TG 18:0_32:3

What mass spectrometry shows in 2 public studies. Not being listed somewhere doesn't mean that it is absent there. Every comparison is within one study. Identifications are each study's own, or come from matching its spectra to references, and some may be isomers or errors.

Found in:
  breast cancer cell lines (Homo sapiens) — 1 study
  EO771 cells (Mus musculus) — 1 study

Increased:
  palmitoleic acid (5 µM, 2 days) vs DMSO [mouse EO771 breast cancer cells]: 4.3× (n=3)